**Oat groat metabolite levels across nitrogen fertiliser rates at two UK sites and two seasons (positive-ion LC-MS)**

Four winter oat cultivars were grown in split-plot field trials at Rosemaund, Herefordshire (2014 and 2015), and Lydbury North, Shropshire (2014). Each trial used five or six ammonium nitrate rates, from none up to 200–280 kg N/ha. Groat extracts were profiled by reverse-phase UHPLC-Orbitrap MS in positive ion mode. The sites differed in soil type and in residual soil nitrogen, so equal applied rates do not give equal total nitrogen supply.

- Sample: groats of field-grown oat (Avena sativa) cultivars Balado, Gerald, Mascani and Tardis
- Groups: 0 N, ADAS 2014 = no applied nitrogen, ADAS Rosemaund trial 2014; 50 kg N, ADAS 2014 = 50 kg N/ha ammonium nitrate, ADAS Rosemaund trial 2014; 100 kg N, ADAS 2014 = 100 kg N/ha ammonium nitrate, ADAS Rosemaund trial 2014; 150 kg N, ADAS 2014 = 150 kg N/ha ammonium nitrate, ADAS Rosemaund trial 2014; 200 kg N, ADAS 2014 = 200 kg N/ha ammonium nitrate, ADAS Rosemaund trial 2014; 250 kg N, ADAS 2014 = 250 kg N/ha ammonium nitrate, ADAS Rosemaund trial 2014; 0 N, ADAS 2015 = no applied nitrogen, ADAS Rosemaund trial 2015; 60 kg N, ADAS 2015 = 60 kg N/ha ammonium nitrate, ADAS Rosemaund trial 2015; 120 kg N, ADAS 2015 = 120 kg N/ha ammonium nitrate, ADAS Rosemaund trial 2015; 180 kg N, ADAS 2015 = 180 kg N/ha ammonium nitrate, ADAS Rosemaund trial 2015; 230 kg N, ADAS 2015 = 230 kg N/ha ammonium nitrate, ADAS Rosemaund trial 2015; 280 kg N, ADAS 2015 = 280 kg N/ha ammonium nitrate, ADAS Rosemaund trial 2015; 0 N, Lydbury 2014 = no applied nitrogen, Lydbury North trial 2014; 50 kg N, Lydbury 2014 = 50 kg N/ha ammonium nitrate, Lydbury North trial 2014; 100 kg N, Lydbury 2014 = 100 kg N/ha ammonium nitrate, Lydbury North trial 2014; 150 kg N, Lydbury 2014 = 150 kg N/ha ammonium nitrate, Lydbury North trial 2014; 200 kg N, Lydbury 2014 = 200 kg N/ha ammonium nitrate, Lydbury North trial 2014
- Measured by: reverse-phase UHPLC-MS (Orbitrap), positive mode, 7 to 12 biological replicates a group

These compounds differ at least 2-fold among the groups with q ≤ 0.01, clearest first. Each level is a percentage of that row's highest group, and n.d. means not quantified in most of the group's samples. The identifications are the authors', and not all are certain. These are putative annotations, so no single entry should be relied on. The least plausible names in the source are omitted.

compound,"0 N, ADAS 2014","50 kg N, ADAS 2014","100 kg N, ADAS 2014","150 kg N, ADAS 2014","200 kg N, ADAS 2014","250 kg N, ADAS 2014","0 N, ADAS 2015","60 kg N, ADAS 2015","120 kg N, ADAS 2015","180 kg N, ADAS 2015","230 kg N, ADAS 2015","280 kg N, ADAS 2015","0 N, Lydbury 2014","50 kg N, Lydbury 2014","100 kg N, Lydbury 2014","150 kg N, Lydbury 2014","200 kg N, Lydbury 2014"
LPC 18:0,8,9,16,33,62,64,12,20,41,88,56,59,10,16,70,100,100
Avenanthramide G,56,46,30,22,22,27,100,58,40,20,22,20,65,27,16,16,11
LPE 16:0,13,27,24,41,72,81,25,29,49,100,80,84,18,23,61,83,91
Avenanthramide H,74,52,54,36,25,33,100,72,56,40,33,42,48,29,26,17,18
Avenanthramide E,70,46,45,33,26,29,100,69,61,46,42,55,37,27,22,18,18
Tryptophan,26,46,70,100,87,85,18,25,50,64,59,48,18,26,61,76,93
LPC 18:1,13,26,26,39,64,68,29,35,50,93,72,76,21,29,75,97,100
LPC 16:0,14,36,29,44,69,75,33,39,54,98,77,85,23,31,66,96,100
Avenanthramide P,42,32,33,22,16,16,100,54,51,27,27,45,35,24,25,15,15
Avenanthramide K,57,59,47,36,29,31,100,75,59,39,34,42,45,31,29,21,23
Avenanthramide A,48,44,34,29,25,29,100,65,57,40,38,44,40,28,27,21,23
LPE 18:1,14,22,27,50,84,68,25,30,55,100,81,85,19,25,84,98,99
Avenanthramide B,69,46,46,35,27,30,100,56,59,34,36,36,46,31,28,22,24
LPE 18:2,18,29,34,48,73,78,37,43,54,79,73,83,24,35,70,95,100
Avenanthramide F,52,49,41,30,31,38,100,74,60,52,46,57,43,32,33,25,26
Avenanthramide C,50,53,43,34,29,33,100,61,51,42,34,39,45,31,29,24,25
Glutamic acid,56,71,65,44,79,100,29,26,26,27,30,34,87,79,79,65,63
LPC 18:2,23,43,40,50,71,83,48,58,65,96,79,94,37,46,74,95,100
Histidine,31,70,100,68,50,47,20,52,59,44,35,26,27,64,93,54,37
Glutathione,33,40,47,37,44,51,85,100,88,96,99,88,87,87,88,90,87
Proline,68,53,53,57,66,100,56,49,50,79,79,91,41,38,40,37,53
Avenanthramide N,35,40,30,28,23,22,100,56,51,32,29,30,42,30,30,20,22
LPC 18:3,41,52,46,54,67,82,56,61,68,90,86,100,40,46,52,62,70
Asparagine,53,47,43,46,59,90,51,50,48,73,85,100,52,46,42,46,57
MG 18:3,86,100,89,85,91,83,57,66,58,51,44,50,86,81,84,77,69
MG 16:0,37,56,46,70,92,93,39,44,65,100,78,94,35,45,69,92,97
MG 18:2,41,69,61,87,92,95,55,61,64,75,73,90,51,61,79,100,100
Arginine,56,46,44,43,63,77,43,43,44,61,48,100,48,43,47,45,52
Glutamine,92,56,43,50,65,79,71,63,66,75,93,100,86,69,64,53,63

In every trial, lysophosphatidylcholines, lysophosphatidylethanolamines and tryptophan generally rise with the nitrogen rate, though at Rosemaund they often peak below the top rate, while the avenanthramides generally fall. Avenanthramides are highest in the unfertilised 2015 Rosemaund plots. Glutathione is lower throughout the 2014 Rosemaund trial than in the other two trials, which points to a season or site effect rather than a nitrogen effect.